== Stigmastadienone ==

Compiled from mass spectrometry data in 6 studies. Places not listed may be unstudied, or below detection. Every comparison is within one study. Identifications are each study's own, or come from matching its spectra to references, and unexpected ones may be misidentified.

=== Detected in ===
• feces (Homo sapiens) | 3 studies
• cecal contents (Mus musculus) | 1 study
• feces (Mus musculus) | 1 study
• cecal content (Rattus norvegicus) | 1 study